# cis-Sinapic acid

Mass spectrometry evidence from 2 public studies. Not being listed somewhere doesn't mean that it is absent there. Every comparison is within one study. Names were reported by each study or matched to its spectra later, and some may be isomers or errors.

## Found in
- seedling (Arabidopsis thaliana)	1 study
- aerial parts (Arabidopsis thaliana)	1 study

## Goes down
- 200 mM NaCl (24 h) vs no NaCl, wild type [whole 11-day-old Arabidopsis thaliana seedlings grown on agar plates]: 1.8× (n=3)